Title: Serum metabolite changes after ovariectomy in female Sprague-Dawley rats (negative mode)

Ovariectomy in female rats removes the main source of estrogen and produces bone loss resembling postmenopausal osteoporosis. Here, serum from ovariectomized rats is compared with serum from sham-operated rats using untargeted reverse-phase LC-MS in negative ion mode.

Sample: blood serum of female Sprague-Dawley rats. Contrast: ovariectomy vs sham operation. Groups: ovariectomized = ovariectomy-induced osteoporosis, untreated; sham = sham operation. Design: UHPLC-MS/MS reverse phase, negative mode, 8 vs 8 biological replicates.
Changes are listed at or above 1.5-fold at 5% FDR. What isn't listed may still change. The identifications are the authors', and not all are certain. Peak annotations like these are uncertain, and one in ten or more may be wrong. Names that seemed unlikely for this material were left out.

Of 52 compounds compared, 3 were higher and 2 lower in “ovariectomized” than in “sham”.

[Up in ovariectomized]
S1P: 2.8x, 7/8 agree; Phenylacetylglutamine: 2.8x, 8/8 agree; Adenine: 2.5x, 8/8 agree.

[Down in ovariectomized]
3-(3-Hydroxyphenyl)propanoic acid: 4.9x, 8/8 agree; Malic acid: 2x, 8/8 agree.

Two of the changed compounds depend on gut microbes. Phenylacetylglutamine, a host conjugate of microbially produced phenylacetate, rises, while 3-(3-hydroxyphenyl)propanoic acid, a bacterial breakdown product of dietary polyphenols, falls.